# Metabolites in cecal contents of healthy C57 mice (positive-ion LC-MS)

Untreated C57 mice without colitis were the controls in a study of dextran sulfate sodium colitis. Their cecal contents, which mix host secretions, food residues and products of the resident bacteria, were surveyed by untargeted reverse-phase LC-MS in positive ion mode.

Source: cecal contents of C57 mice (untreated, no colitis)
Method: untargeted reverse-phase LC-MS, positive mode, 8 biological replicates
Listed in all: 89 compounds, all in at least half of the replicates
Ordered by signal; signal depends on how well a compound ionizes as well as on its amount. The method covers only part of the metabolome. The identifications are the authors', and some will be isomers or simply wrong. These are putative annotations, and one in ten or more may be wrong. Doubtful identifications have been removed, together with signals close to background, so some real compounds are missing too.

1. Valine
2. Stercobilin
3. LPC 16:0
4. Ile-Pro
5. Proline
6. Cholic acid
7. Pantothenic acid
8. Alanine
9. LPC 18:1
10. Sphingosine
11. Threonine
12. LPE 16:0
13. Deoxycarnitine
14. Riboflavin
15. Thr-Pro
16. Gly-Leu
17. 13-HODE
18. 9,10-DiHOME
19. Pro-Val
20. 7-Ketolithocholic acid
21. Val-Leu
22. Asp-Pro
23. Indole-3-carboxaldehyde
24. 5-Hydroxyindoleacetic acid
25. Sphinganine
26. LPE 18:0
27. Leu-Val
28. Leu-Leu
29. CAR 16:0
30. Val-Val
31. LPE 18:1
32. Leu-Lys
33. 7-Methylguanine
34. Thr-Ile
35. Guanine
36. 7-Ketodeoxycholic acid
37. Trigonelline
38. Methionine sulfoxide
39. 1-Methyladenine
40. Arg-Pro
41. Leu-Ile
42. N-Acetylneuraminic acid
43. LPC 16:1
44. Adenosine
45. Pro-His
46. 5-Acetamidovaleric acid
47. N6-Acetyllysine
48. Lys-Val
49. His-Leu
50. Thymidine
51. Asn-Leu
52. LPC 15:0
53. Pro-Arg
54. Ala-Leu
55. Daidzein
56. Leu-Arg
57. LPC 17:0
58. Ornithine
59. Phe-Leu
60. Carnitine
61. Biotin
62. CAR 3:0
63. Biliverdin
64. Uric acid
65. Pyridoxine
66. Glucosamine
67. Ile-Thr
68. N-Acetylleucine
69. Val-Arg
70. Val-Trp
71. Dihydrocaffeic acid
72. 1-Methyladenosine
73. Asn-Phe
74. Gln-Val
75. Gly-Met
76. Ile-Arg
77. Leu-Trp
78. Nicotinamide
79. 4-Guanidinobutanoic acid
80. LPC 20:4
81. Val-Asn
82. Ile-Trp
83. Trimethylamine N-oxide
84. Genistein
85. 3-Oxocholic acid
86. FMN
87. 3,7-Dihydroxy-12-oxocholanoic acid
88. Cadaverine
89. CAR 4:0

Free amino acids such as valine, proline, alanine and threonine are prominent, along with many dipeptides, several of them containing proline. Stercobilin, the end product of bacterial reduction of bilirubin, ranks near the top, as do lysophosphatidylcholines and the bile acid cholic acid.